# Small-molecule profile of cultured mouse B16 melanoma cells

Untreated mouse B16 melanoma cells were extracted with cold methanol and water and surveyed by reverse-phase LC-MS/MS in positive ion mode. The cells served as controls in a study of how polyamines released by tumours steer regulatory T cells towards immunosuppression. Only metabolites matched to reference spectra of authentic standards are reported.

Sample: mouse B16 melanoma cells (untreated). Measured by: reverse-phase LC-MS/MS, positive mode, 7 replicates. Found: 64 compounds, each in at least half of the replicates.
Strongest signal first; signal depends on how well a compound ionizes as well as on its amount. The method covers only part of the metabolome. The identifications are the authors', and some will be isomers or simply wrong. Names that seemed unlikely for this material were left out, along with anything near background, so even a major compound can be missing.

• LPC 16:0
• AMP
• CAR 14:0
• NAD+
• ADP
• Phosphocholine
• S-Adenosylmethionine
• Ophthalmic acid
• CAR 2:0
• GMP
• Phenylalanine
• LPE 18:1
• CDP-choline
• gamma-Glu-Leu
• Sphingosine
• CAR 12:0
• CAR 3:0
• Leucine
• Glycerophosphocholine
• Tryptophan
• Spermidine
• Betaine
• Tyrosine
• LPC 18:2
• Pantothenic acid
• Isoleucine
• Carnitine
• Spermine
• Inosine
• Sphinganine
• Uridine
• gamma-Glu-Cys
• CAR 10:0
• Nicotinamide
• 5'-Methylthioadenosine
• Arginine
• Riboflavin
• dTMP
• 1-Methylnicotinamide
• Pyroglutamic acid
• CAR 8:0
• Glutathione
• Methionine
• Glutamic acid
• Creatine
• Aspartic acid
• Pyridoxine
• NMN
• N6,N6,N6-Trimethyllysine
• Choline
• Pyridoxal 5'-phosphate
• Histidine
• CAR 6:0
• AICAR
• Cytidine
• Guanine
• Gly-Leu
• Xanthosine
• Dimethylarginine
• DOPA
• Ala-Leu
• Deoxycytidine
• 1-Methylguanosine
• Deoxyguanosine

Adenine nucleotides (AMP, ADP), NAD+, lysophosphatidylcholine and a long-chain acylcarnitine (CAR 14:0) lead the list, together with choline-pathway intermediates such as phosphocholine and CDP-choline.